**Metabolite changes in hormone receptor-positive breast tumours versus paired adjacent normal tissue in women over 65**

Tumour and adjacent normal breast tissue were collected in pairs during surgery from women over 65 with hormone receptor-positive invasive breast cancer. The normal tissue was taken 2–5 cm from the tumour edge and checked by a pathologist to be free of tumour. Metabolites were profiled by untargeted reverse-phase LC-MS on an Orbitrap with positive/negative switching.

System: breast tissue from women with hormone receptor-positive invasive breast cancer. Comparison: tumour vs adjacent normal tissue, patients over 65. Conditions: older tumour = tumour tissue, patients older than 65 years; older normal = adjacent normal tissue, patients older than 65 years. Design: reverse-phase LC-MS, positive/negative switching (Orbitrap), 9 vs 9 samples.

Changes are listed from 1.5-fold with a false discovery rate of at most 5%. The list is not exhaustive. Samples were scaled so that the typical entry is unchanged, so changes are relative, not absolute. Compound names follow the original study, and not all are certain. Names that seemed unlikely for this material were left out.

Of 141 compounds compared, 29 were higher and 2 lower in “older tumour” than in “older normal”.

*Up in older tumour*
molecule	factor	consistent_replicates
CDP-choline	44×	9/9
UDP-N-acetylglucosamine	41×	9/9
AMP	28×	8/9
UDP-glucuronic acid	11×	9/9
ADP	8.7×	9/9
Ergothioneine	6.8×	9/9
CAR 4:0	5.8×	9/9
UDP-glucose	5.4×	9/9
CDP-ethanolamine	4.9×	9/9
CAR 18:0	3.6×	9/9
Dihomo-gamma-linolenic acid	3.5×	9/9
CMP	3.3×	9/9
Adrenic acid	3.1×	9/9
CAR 14:0	2.9×	9/9
Creatine	2.5×	9/9
Phosphoethanolamine	2.5×	9/9
Riboflavin	2.4×	9/9
S-Adenosylhomocysteine	2.4×	9/9
CAR 16:0	2.1×	9/9
Guanine	2.1×	9/9
Docosapentaenoic acid	2×	8/9
CAR 18:1	1.9×	8/9
Guanosine	1.8×	9/9
2-Phosphoglyceric acid	1.8×	8/9
Pantothenic acid	1.7×	9/9
Inosine	1.7×	9/9
CAR 6:0	1.7×	8/9
Hypoxanthine	1.6×	8/9
Alanine	1.5×	9/9

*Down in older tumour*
compound	factor	consistent_replicates
CAR 10:1	3×	7/7
PS 18:0_18:2	1.6×	6/6

The increases in tumour include CDP-choline and CDP-ethanolamine, which are activated intermediates in the Kennedy pathway of phospholipid synthesis. The nucleotide sugars UDP-N-acetylglucosamine, UDP-glucose and UDP-glucuronic acid also rise, together with AMP, ADP and several acylcarnitines. Tumour tissue is far more cellular than the adipose-rich adjacent tissue, so a general rise in cellular metabolites is partly a difference in tissue makeup rather than tumour metabolism alone.